# Mouse C2C12 myotubes treated with 200 µM resveratrol versus untreated: positive-mode metabolites

Differentiated C2C12 myotubes were treated with 200 µM resveratrol for 4 h or left untreated, then extracted and analysed by HILIC LC-MS in positive ion mode. Resveratrol is a plant polyphenol that cells conjugate with sulfate and glucuronic acid, the latter drawn from UDP-glucuronic acid.

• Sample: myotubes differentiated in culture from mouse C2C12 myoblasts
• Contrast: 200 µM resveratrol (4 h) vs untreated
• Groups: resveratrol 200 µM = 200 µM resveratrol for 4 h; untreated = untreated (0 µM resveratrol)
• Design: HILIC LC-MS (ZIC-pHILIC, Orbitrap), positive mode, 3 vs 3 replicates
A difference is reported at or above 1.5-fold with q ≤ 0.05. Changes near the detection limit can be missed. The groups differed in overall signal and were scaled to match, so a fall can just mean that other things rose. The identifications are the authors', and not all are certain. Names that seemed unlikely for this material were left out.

Of 69 compounds compared, 11 were higher and 9 lower in “resveratrol 200 µM” than in “untreated”.

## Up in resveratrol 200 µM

| Compound | Fold | Same direction in | q |
| --- | --- | --- | --- |
| Cytidine | 10× | 3/3 | 2e-06 |
| Dimethylguanosine | 7.1× | 3/3 | 5e-05 |
| GMP | 3.8× | 3/3 | 0.0002 |
| GDP-glucose | 3× | 3/3 | 5e-05 |
| GDP | 2.3× | 3/3 | 0.003 |
| Pantothenic acid | 2.1× | 3/3 | 7e-05 |
| CDP | 2× | 3/3 | 0.02 |
| ADP | 2× | 3/3 | 0.02 |
| Aspartic acid | 1.9× | 3/3 | 0.0008 |
| Threonine | 1.8× | 3/3 | 0.0006 |
| Histidine | 1.7× | 3/3 | 0.002 |

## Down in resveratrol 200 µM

| Metabolite | Fold | Same direction in | q |
| --- | --- | --- | --- |
| UDP-glucuronic acid | 4.3× | 3/3 | 5e-06 |
| CAR 5:0 | 3× | 3/3 | 4e-06 |
| UDP-glucose | 2.2× | 3/3 | 0.0001 |
| CAR 3:0 | 2× | 3/3 | 0.0003 |
| Diphosphoglyceric acid | 2× | 3/3 | 1e-05 |
| Kynurenine | 1.8× | 3/3 | 0.02 |
| CAR 6:0 | 1.6× | 3/3 | 0.02 |
| Carnitine | 1.5× | 3/3 | 0.0002 |
| Phosphocreatine | 1.5× | 3/3 | 0.0005 |

UDP-glucuronic acid is the most reduced metabolite, alongside UDP-glucose, in line with the sugar donor being used to glucuronidate resveratrol. Carnitine and several short-chain acylcarnitines are lower, while cytidine and guanine nucleotides rise. The dose is high, so stress responses may contribute.